**Root versus leaf metabolites of Peucedanum praeruptorum at the vegetative stage (negative-mode LC-MS)**

Peucedanum praeruptorum (Apiaceae) is valued in Chinese medicine for coumarins that accumulate in its roots. Roots and leaves from vegetative-stage plants were compared. Their methanol extracts were profiled by untargeted reverse-phase UPLC-MS/MS in negative ion mode.

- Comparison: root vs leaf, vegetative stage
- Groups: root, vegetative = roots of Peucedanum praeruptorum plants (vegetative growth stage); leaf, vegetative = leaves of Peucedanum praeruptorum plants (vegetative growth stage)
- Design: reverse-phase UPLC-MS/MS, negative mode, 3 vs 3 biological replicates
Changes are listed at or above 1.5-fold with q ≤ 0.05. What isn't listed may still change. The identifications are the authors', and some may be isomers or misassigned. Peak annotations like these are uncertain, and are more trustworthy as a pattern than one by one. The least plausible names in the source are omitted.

Of 35 compounds tested, 7 were higher and 7 lower in “root, vegetative” than in “leaf, vegetative”.

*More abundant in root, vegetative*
- 13-HODE: 40×, 3/3 agree
- Aspartic acid: 12×, 3/3 agree
- Abscisic acid: 6.2×, 3/3 agree
- 16-Hydroxyhexadecanoic acid: 4.6×, 3/3 agree
- Azelaic acid: 4.2×, 3/3 agree
- Mannitol: 3.7×, 3/3 agree
- Uridine: 3.4×, 3/3 agree

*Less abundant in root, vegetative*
- Neochlorogenic acid: 1200×, 3/3 agree
- Cryptochlorogenic acid: 650×, 3/3 agree
- 3,5-Dicaffeoylquinic acid: 400×, 3/3 agree
- 2-Isopropylmalic acid: 13×, 3/3 agree
- Shikimic acid: 12×, 3/3 agree
- 2-Oxoglutaric acid: 3.6×, 3/3 agree
- Caffeic acid: 2.9×, 3/3 agree

Caffeoylquinic acids (neochlorogenic, cryptochlorogenic and 3,5-dicaffeoylquinic acid) are several hundred to over a thousand times lower in roots, where they are barely detected; their precursor shikimic acid is also lower. Roots are richer in the oxylipin 13-HODE, aspartic acid, abscisic acid and mannitol.